# Metabolites in the low-molecular-weight fraction of sterile brain heart infusion broth (positive-ion LC-MS)

Uninoculated brain heart infusion broth, a rich medium prepared from animal tissue infusions and peptone, was filtered through a 3 kDa cutoff membrane and freeze-dried before untargeted metabolite profiling. It is the baseline for spent medium of Enterobacter ludwigii, a gut bacterium studied for protection against colitis in mice.

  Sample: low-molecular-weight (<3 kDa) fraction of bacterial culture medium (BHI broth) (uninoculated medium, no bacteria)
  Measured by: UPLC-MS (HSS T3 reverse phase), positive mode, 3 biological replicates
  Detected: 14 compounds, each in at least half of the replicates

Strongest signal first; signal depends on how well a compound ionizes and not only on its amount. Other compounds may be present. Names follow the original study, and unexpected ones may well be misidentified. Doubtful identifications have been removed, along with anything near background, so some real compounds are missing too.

rank	metabolite
1	Choline
2	Arginine
3	Glycerophosphocholine
4	Phenylalanine
5	Carnitine
6	Pyroglutamic acid
7	Hypoxanthine
8	Isoleucine
9	Cytosine
10	Tryptophan
11	Lysine
12	Tyrosine
13	Methionine
14	Agmatine

Choline, arginine and glycerophosphocholine top the list, followed by other free amino acids and carnitine, all expected constituents of a medium derived from animal tissue.